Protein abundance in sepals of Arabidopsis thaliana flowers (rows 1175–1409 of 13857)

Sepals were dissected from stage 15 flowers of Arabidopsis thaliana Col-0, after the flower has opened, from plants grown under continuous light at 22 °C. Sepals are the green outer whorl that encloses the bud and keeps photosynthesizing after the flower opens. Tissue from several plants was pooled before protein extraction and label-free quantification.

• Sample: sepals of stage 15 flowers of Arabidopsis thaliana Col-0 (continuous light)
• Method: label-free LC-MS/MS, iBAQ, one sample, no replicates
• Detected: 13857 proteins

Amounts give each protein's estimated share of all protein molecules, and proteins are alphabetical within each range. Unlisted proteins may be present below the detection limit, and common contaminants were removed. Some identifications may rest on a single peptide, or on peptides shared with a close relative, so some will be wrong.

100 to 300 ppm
gene,protein_name
AAO,L-ascorbate oxidase
ABCC14,ABC transporter C family member 14
accD,"Acetyl-coenzyme A carboxylase carboxyl transferase subunit beta, chloroplastic"
ACX3,"Acyl-coenzyme A oxidase 3, peroxisomal"
AHA11,"ATPase 11, plasma membrane-type"
ALATS,Alanine--tRNA ligase
ALDH10A9,"Aminoaldehyde dehydrogenase ALDH10A9, peroxisomal"
ALDH3H1,Aldehyde dehydrogenase family 3 member H1
ANN2,Annexin D2
APE1,
APF2,Aspartyl protease family protein 2
APS4,"ATP sulfurylase 4, chloroplastic"
APT1,"Adenine phosphoribosyltransferase 1, chloroplastic"
At1g01080,RNA-binding (RRM/RBD/RNP motifs) family protein
At1g07040,"2-oxoadipate dioxygenase/decarboxylase, chloroplastic"
At1g09620,"Leucine--tRNA ligase, cytoplasmic"
At1g10590,At1g10590/F20B24_1
AT1G20225,
At1g21440,At1g21440
At1g21680,DPP6 N-terminal domain-like protein
At1g23130,At1g23130/T26J12_10
At1g26690,Transmembrane emp24 domain-containing protein p24delta9
At1g33490,E3 ubiquitin-protein ligase
At1g41830,AT1G41830 protein
At1g52360,Coatomer subunit beta'-2
At1g54790,GDSL esterase/lipase At1g54790
At1g60420,Probable nucleoredoxin 1
At1g65820,"Glutathione S-transferase 3, mitochondrial"
AT1G70770,
At1g77710,Ubiquitin-fold modifier 1
At2g02050,NADH dehydrogenase [ubiquinone] 1 beta subcomplex subunit 7
At2g04520,Eukaryotic translation initiation factor 4C
At2g05830,Methylthioribose-1-phosphate isomerase
At2g17340,Damage-control phosphatase At2g17340
At2g26230,Uricase
At2g31490,At2g31490
At2g33210,"Chaperonin CPN60-like 1, mitochondrial"
At2g33220,NADH dehydrogenase [ubiquinone] 1 alpha subcomplex subunit 13-B
At2g35810,Ureidoglycolate hydrolase
At2g39080,Uncharacterized protein At2g39080
At2g44050,"6,7-dimethyl-8-ribityllumazine synthase, chloroplastic"
At2g44790,Uclacyanin-2
At2g45990,Ribosomal RNA small subunit methyltransferase G
At3g01520,Universal stress protein A-like protein
At3g07470,DUF538 family protein
At3g22845,Transmembrane emp24 domain-containing protein p24beta3
At3g28780,DUF1216 domain-containing protein
At3g44330,Nicalin
At3g49470,Nascent polypeptide-associated complex subunit alpha-like protein 2
At3g55290,(thale cress) hypothetical protein
At3g56460,Enoyl reductase (ER) domain-containing protein
At3g57890,TBCC domain-containing protein 1
At3g59780,Rhodanese/Cell cycle control phosphatase superfamily protein
At3g61260,Uncharacterized protein At3g61260
At3g63095,Tetratricopeptide repeat (TPR)-like superfamily protein
At4g08240,At4g08240
At4g13360,"3-hydroxyisobutyryl-CoA hydrolase-like protein 3, mitochondrial"
At4g15620,CASP-like protein 1E2
At4g21105,Cytochrome-c oxidase/ electron carrier
At4g21580,Enoyl reductase (ER) domain-containing protein
At4g28440,Uncharacterized protein At4g28440
At4g28780,GDSL esterase/lipase At4g28780
At4g29120,"Probable 3-hydroxyisobutyrate dehydrogenase-like 1, mitochondrial"
At4g31530,NAD(P)-binding domain-containing protein
At4g34920,Phosphatidylinositol-specific phospholipase C X domain-containing protein
AT4G36420,
At4g37550,Acetamidase/Formamidase family protein
At4g38690,(thale cress) hypothetical protein
At4g39150,AT4g39150/T22F8_50
At5g10920,"Argininosuccinate lyase, chloroplastic"
At5g16450,Putative 4-hydroxy-4-methyl-2-oxoglutarate aldolase 2
AT5G16660,
At5g42765,Uncharacterized protein
At5g45170,Haloacid dehalogenase-like hydrolase (HAD) superfamily protein
At5g48480,Uncharacterized protein At5g48480
At5g58490,NAD-dependent epimerase/dehydratase domain-containing protein
AT5G59613,
AT5G63620,
At5g64460,Phosphoglycerate mutase-like protein 1
AT5G65760,
BASS2,"Sodium/pyruvate cotransporter BASS2, chloroplastic"
BCCP1,"Biotin carboxyl carrier protein of acetyl-CoA carboxylase 1, chloroplastic"
BXL7,Probable beta-D-xylosidase 7
C/VIF1,Cell wall / vacuolar inhibitor of fructosidase 1
CAC3,"Acetyl-coenzyme A carboxylase carboxyl transferase subunit alpha, chloroplastic"
CAD1,Probable cinnamyl alcohol dehydrogenase 1
CBSX2,"CBS domain-containing protein CBSX2, chloroplastic"
CCT1,T-complex protein 1 subunit alpha
CCT3,T-complex protein 1 subunit gamma
CCT4,T-complex protein 1 subunit delta
CCT5,T-complex protein 1 subunit epsilon
CCT6B,T-complex protein 1 subunit zeta 2
CCT7,T-complex protein 1 subunit eta
CGR2,Probable pectin methylesterase CGR2
CLPR1,"ATP-dependent Clp protease proteolytic subunit-related protein 1, chloroplastic"
COX5B-2,"Cytochrome c oxidase subunit 5b-2, mitochondrial"
CPK3,Calcium-dependent protein kinase 3
CURT1C,"Protein CURVATURE THYLAKOID 1C, chloroplastic"
CYOP,Probable cytosolic oligopeptidase A
CYP28,"Peptidyl-prolyl cis-trans isomerase CYP28, chloroplastic"
CYS5,Cysteine proteinase inhibitor 5
DEGP2,"Protease Do-like 2, chloroplastic"
DELTA-OAT,"Ornithine aminotransferase, mitochondrial"
DHAR2,Glutathione S-transferase DHAR2
DHQS,"3-dehydroquinate synthase, chloroplastic"
DIT2-1,"Dicarboxylate transporter 2.1, chloroplastic"
DSP4,"Phosphoglucan phosphatase DSP4, chloroplastic"
EMB1144,"Chorismate synthase, chloroplastic"
EMB3003,"Dihydrolipoyllysine-residue acetyltransferase component 5 of pyruvate dehydrogenase complex, chloroplastic"
ENODL17,Early nodulin-like protein 17
ERD7,"Protein EARLY-RESPONSIVE TO DEHYDRATION 7, chloroplastic"
EULS3,Ricin B-like lectin EULS3
EXPA5,Expansin-A5
FKBP15-2,Peptidyl-prolyl cis-trans isomerase FKBP15-2
FKBP19,"Peptidyl-prolyl cis-trans isomerase FKBP19, chloroplastic"
FKBP62,Peptidyl-prolyl cis-trans isomerase FKBP62
FTSH8,"ATP-dependent zinc metalloprotease FTSH 8, chloroplastic"
GDPD5,Glycerophosphodiester phosphodiesterase GDPD5
GDPDL3,Glycerophosphodiester phosphodiesterase GDPDL3
GDPDL4,Glycerophosphodiester phosphodiesterase GDPDL4
GLB1,Nitrogen regulatory protein P-II homolog
GLOX1,Aldehyde oxidase GLOX1
GRXS16,"Bifunctional monothiol glutaredoxin-S16, chloroplastic"
GSA1,"Glutamate-1-semialdehyde 2,1-aminomutase 1, chloroplastic"
GSTU17,Glutathione S-transferase U17
GSTU27,Glutathione S-transferase U27
GWD1,"Alpha-glucan water dikinase 1, chloroplastic"
HPD,4-hydroxyphenylpyruvate dioxygenase
HSP70-9,"Heat shock 70 kDa protein 9, mitochondrial"
HTH,Protein HOTHEAD
KAS2,"3-oxoacyl-[acyl-carrier-protein] synthase II, chloroplastic"
KIN2,Stress-induced protein KIN2
LACS1,Long chain acyl-CoA synthetase 1
LACS8,Long chain acyl-CoA synthetase 8
LAP2,"Leucine aminopeptidase 2, chloroplastic"
LIP2,"Octanoyltransferase LIP2, mitochondrial"
LSM2,Sm-like protein LSM2
LTA2,"Dihydrolipoyllysine-residue acetyltransferase component 4 of pyruvate dehydrogenase complex, chloroplastic"
LTA3,"Dihydrolipoyllysine-residue acetyltransferase component 1 of pyruvate dehydrogenase complex, mitochondrial"
LTP3,Non-specific lipid-transfer protein 3
LTPG3,Non-specific lipid transfer protein GPI-anchored 3
LYSA2,"Diaminopimelate decarboxylase 2, chloroplastic"
MBD10,Methyl-CpG-binding domain-containing protein 10
MES10,Methylesterase 10
MIRO1,Mitochondrial Rho GTPase 1
ML3,MD-2-related lipid-recognition protein 3
MMT1,Methionine S-methyltransferase
MPC1,Mitochondrial pyruvate carrier 1
MPC4,Mitochondrial pyruvate carrier 4
MSRB2,"Peptide methionine sulfoxide reductase B2, chloroplastic"
NAGK,"Acetylglutamate kinase, chloroplastic"
NHL1,NDR1/HIN1-like protein 1
NPF4.7,Protein NRT1/ PTR FAMILY 4.7
NTF2A,Nuclear transport factor 2A
NUDT3,Nudix hydrolase 3
OASC,"Cysteine synthase, mitochondrial"
P2,NADP-dependent alkenal double bond reductase P2
PAI1,"N-(5'-phosphoribosyl)anthranilate isomerase 1, chloroplastic"
PAO,"Pheophorbide a oxygenase, chloroplastic"
PATL2,Patellin-2
PCNA,Proliferating cellular nuclear antigen 1
PEX11E,Peroxisomal membrane protein 11E
PGIP1,Polygalacturonase inhibitor 1
PHB1,"Prohibitin-1, mitochondrial"
PHS1,Alpha-glucan phosphorylase 1
PIN1,Peptidyl-prolyl cis-trans isomerase Pin1
PLC2,Phosphoinositide phospholipase C 2
PMAT1,Phenolic glucoside malonyltransferase 1
PP2AA2,Serine/threonine-protein phosphatase 2A 65 kDa regulatory subunit A beta isoform
PPA5,Soluble inorganic pyrophosphatase 5
PPD1,"PsbP domain-containing protein 1, chloroplastic"
PPD4,"PsbP domain-containing protein 4, chloroplastic"
PRS4,Ribose-phosphate pyrophosphokinase 4
PURA,"Adenylosuccinate synthetase, chloroplastic"
PV42B,SNF1-related protein kinase regulatory subunit gamma-like PV42b
PYD3,Beta-ureidopropionase
PYR1,Abscisic acid receptor PYR1
PYR4,"Dihydroorotase, mitochondrial"
PYRE-F,Uridine 5'-monophosphate synthase
RABG3A,Ras-related protein RABG3a
RAD23D,Ubiquitin receptor RAD23d
RAD52-2,"DNA repair RAD52-like protein 2, chloroplastic"
RBP45B,Polyadenylate-binding protein RBP45B
RBP45C,Polyadenylate-binding protein RBP45C
RGP1,UDP-arabinopyranose mutase 1
RGP4,Probable UDP-arabinopyranose mutase 4
RGP5,Probable UDP-arabinopyranose mutase 5
RH38,DEAD-box ATP-dependent RNA helicase 38
RHM2,"Trifunctional UDP-glucose 4,6-dehydratase/UDP-4-keto-6-deoxy-D-glucose 3,5-epimerase/UDP-4-keto-L-rhamnose-reductase RHM2"
RPL18,Large ribosomal subunit protein uL18c
RPL34B,Large ribosomal subunit protein eL34y
RPL5B,Large ribosomal subunit protein uL18y
RPN3A,26S proteasome non-ATPase regulatory subunit 3 homolog A
RPN5A,26S proteasome non-ATPase regulatory subunit 12 homolog A
RPS12C,Small ribosomal subunit protein eS12y
rps2,Small ribosomal subunit protein uS2c
RPS20B,Small ribosomal subunit protein uS10y
RPS25B,Small ribosomal subunit protein eS25y
RPS3A,Small ribosomal subunit protein uS3z
RPS7B,Small ribosomal subunit protein eS7y
RPT5A,26S proteasome regulatory subunit 6A homolog A
RPT5B,26S proteasome regulatory subunit 6A homolog B
SARD4,Protein SAR DEFICIENT 4
SBP1,Selenium-binding protein 1
SBP2,Selenium-binding protein 2
SBT1.3,Subtilisin-like protease SBT1.3
SCPL11,Serine carboxypeptidase-like 11
SCPL25,Serine carboxypeptidase-like 25
SDP6,"Glycerol-3-phosphate dehydrogenase SDP6, mitochondrial"
SGPP,Haloacid dehalogenase-like hydrolase domain-containing protein Sgpp
SOX,Sulfite oxidase
SRC2,Protein SRC2 homolog
SS1,"Starch synthase 1, chloroplastic/amyloplastic"
SSU1,3-isopropylmalate dehydratase small subunit 1
STR11,"Rhodanese-like domain-containing protein 11, chloroplastic"
STR16,"Thiosulfate sulfurtransferase 16, chloroplastic"
THA2,Probable low-specificity L-threonine aldolase 2
THRRS,"Threonine--tRNA ligase, mitochondrial 1"
TIF3B1,Eukaryotic translation initiation factor 3 subunit B
TIF3E1,Eukaryotic translation initiation factor 3 subunit E
TIF4A-2,Eukaryotic initiation factor 4A-2
TMN12,Transmembrane 9 superfamily member 12
TSN1,Ribonuclease TUDOR 1
TUBB6,Tubulin beta-6 chain
UGT72B1,UDP-glycosyltransferase 72B1
UGT74D1,UDP-glycosyltransferase 74D1
UGT84A3,UDP-glycosyltransferase 84A3
UMK3,UMP-CMP kinase 3
UVR8,Ultraviolet-B receptor UVR8
VAMP711,Vesicle-associated membrane protein 711
VDE1,"Violaxanthin de-epoxidase, chloroplastic"
VEP1,"3-oxo-Delta(4,5)-steroid 5-beta-reductase"
VIPP1,"Membrane-associated protein VIPP1, chloroplastic"
VTE4,"Tocopherol O-methyltransferase, chloroplastic"
Y14,RNA-binding protein Y14